# Sedoheptulose phosphate

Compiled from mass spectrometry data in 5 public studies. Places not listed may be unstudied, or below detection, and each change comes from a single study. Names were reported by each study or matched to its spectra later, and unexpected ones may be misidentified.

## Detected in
* HCCLM3 cells (Homo sapiens) — 1 study
* blood serum (Homo sapiens) — 1 study
* liver (Mus musculus) — 1 study
* kidney (Rattus norvegicus) — 1 study
* cultured cells (Saccharomyces cerevisiae) — 1 study